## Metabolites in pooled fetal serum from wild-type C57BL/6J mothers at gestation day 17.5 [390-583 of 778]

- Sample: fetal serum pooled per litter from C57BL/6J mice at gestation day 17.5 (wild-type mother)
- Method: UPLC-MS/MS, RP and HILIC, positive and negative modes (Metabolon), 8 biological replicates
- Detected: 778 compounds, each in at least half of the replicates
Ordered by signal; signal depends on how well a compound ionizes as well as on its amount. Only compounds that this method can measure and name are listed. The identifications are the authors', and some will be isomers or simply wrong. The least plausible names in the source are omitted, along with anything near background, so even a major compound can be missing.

Succinylcarnitine; Pyridoxamine; Ribose; Cer 18:2;O2/22:0 (tentative); Dehydroascorbic acid; LPC 18:3 (tentative); gamma-Glu-Ser; 3-Amino-2-piperidone; PC P-16:0/18:1 (tentative); 2-Keto-gulonic acid; N-Acetylglucosaminylasparagine; Arabitol or Xylitol; DG 18:2_22:6 (tentative); N-Acetyl-beta-alanine; 3-Methylhistidine.
Ferulic acid 4-sulfate; Retinol; LPG 18:1 (tentative); 2-Aminoheptanoic acid; 2-Hydroxy-3-methylpentanoic acid; gamma-Glu-Met; 7-Methylguanine; Maleic acid; Xanthosine; PI 18:1_20:4 (tentative); 5-Methylcytidine: found in 7 of 8; 12-HHTrE; Mevalonolactone; Nicotinamide riboside; gamma-Glu-Trp.
PC P-16:0/20:4 (tentative); 4-Hydroxyphenylacetic acid sulfate; SM 38:2;O2 (tentative); N-Acetylproline; 3-Hydroxybutyrylglycine (tentative): found in 7 of 8; Pi-Methylimidazoleacetic acid; CAR 6:0;OH; N-Acetylmethionine sulfoxide; Thymine; Methyl phosphate; Ribitol; PE 18:1_18:2 (tentative); UMP; N1-Acetylspermidine or N8-Acetylspermidine; LPE 18:0 (tentative).
Tricarballylic acid; Adenylyl-(3'-5')-uridine; LPE P-16:0 (tentative); SM 39:1;O2 (tentative); S-Methylcysteine sulfoxide; Cer 18:2;O2/16:0 (tentative); Methionine sulfone; Tartronic acid; 2-Aminophenol sulfate; Sphingadienine; Methylsuccinic acid; SM 40:3;O2 (tentative); Indoleacetylglycine; Citraconic acid or Glutaconic acid; Azelaic acid.
CAR 18:1;DC (tentative); Equol glucuronide; CAR 18:3 (tentative); CAR 20:2 (tentative); Guanylylcytidine; 3-Hydroxyisovaleric acid; Adenosine; CAR 20:1 (tentative); N-Acetylphenylalanine; 3-Hydroxyadipic acid; 2-Hydroxystearic acid; beta-Sitosterol; Guanylyl-(3'-5')-uridine; LPE 18:2 (tentative); IMP: found in 7 of 8.
Benzoic acid; Stearidonic acid; Anserine; 1-Methylhypoxanthine: found in 7 of 8; 3-Methylcytidine; 4-Hydroxyglutamic acid; CAR 10:0; 3-Methylglutaconic acid; Chiro-inositol; CAR 18:1;OH; CAR 6:0;DC; Dihydrouracil; Adenylyl(3'-5')cytidine; Butyrylglycine; gamma-Tocopherol or beta-Tocopherol.
Tiglylcarnitine; Methylguanidine; 2'-O-Methyluridine; Carbamoylaspartic acid; p-Cresol sulfate; Isocitric lactone; Valerylglycine; N-Glycolylneuraminic acid; CAR 20:0 (tentative); PE P-18:0/18:2 (tentative); Bilirubin (tentative): found in 7 of 8; CAR 20:3 (tentative): found in 6 of 8; FA 16:2; CAR 8:0;DC; N-Acetylvaline.
Adipic acid; SM 38:0;O2 (tentative); Butyric acid or Isobutyric acid: found in 7 of 8; cis-Urocanic acid; N-Oleoyl taurine; PE P-18:1/18:1 (tentative); Indole-3-acetic acid; Isocaproylglycine; Anthranilic acid; N4-Acetylcytidine; Erythritol; CAR 16:0;OH; N6-Acetyllysine; 3-(3-Amino-3-carboxypropyl)uridine (tentative); Riboflavin.
Caproic acid; MG 20:4; Glycerophosphoserine (tentative); LPI 16:0; 3-Hydroxyhexanoic acid; 2,3-Dihydroxyisovaleric acid; Heptanoic acid; Dimethyl sulfone; p-Coumaric acid sulfate; CAR 15:0 (tentative); Ribose 1-phosphate; 3-Methoxytyrosine; Nicotinic acid riboside: found in 7 of 8; Ascorbic acid: found in 6 of 8; Homovanillic acid sulfate.
LPE P-18:0 (tentative); 2-Methylcitric acid or Homocitric acid: found in 7 of 8; Maltotetraose; DG 18:0_20:4 (tentative); Stearoyl ethanolamide; SM 18:2;O2/23:1 (tentative); Cholest-4-en-3-one; PC 18:2_18:3 (tentative); CAR 10:1; CAR 17:0 (tentative); FA 22:1; Dihydroxyacetone phosphate; FA 19:1; Salicylic acid; DG 18:1_20:4 (tentative).
2-Hydroxyphenylacetic acid; Nonadecanoic acid; N-Acetylhomocitrulline; SM 18:2;O2/18:1 (tentative); N-Acetylisoleucine; N-Acetyl-1-methylhistidine (tentative); TXB2; gamma-Glu-His; FA 22:3 (tentative); Adenylylguanosine (tentative); Arabinose; Cytidylylcytidine (tentative); 3-Hydroxy-2-ethylpropionic acid; SM 37:1;O2 (tentative); CAR 10:0;OH.
Guaiacol sulfate; CAR 22:6 (tentative); LPE P-18:1 (tentative); LPG 18:2 (tentative); LacCer 18:1;O2/16:0; Isovaleric acid; 3-(3-Hydroxyphenyl)propionic acid sulfate; CAR 8:0;OH; S-Sulfocysteine; Mevalonic acid; Adenylyladenosine (tentative); 4-Methylhexanoylglycine; Ascorbic acid 2-sulfate; Suberic acid; LPC P-16:0 (tentative).
6-Oxopiperidine-2-carboxylic acid; Hexadecanedioic acid; Cer 40:2;O2 (tentative); 4-Hydroxyphenylacetic acid; 3-Methylglutaric acid or 2-Methylglutaric acid; Allantoic acid; FA 22:2; N-Acetyl-2-aminoadipic acid; gamma-Glu-Tyr; 4-Hydroxyphenylpyruvic acid; Daidzein sulfate; N-Palmitoyltaurine; SM 32:2;O2 (tentative); S-Methylcysteine.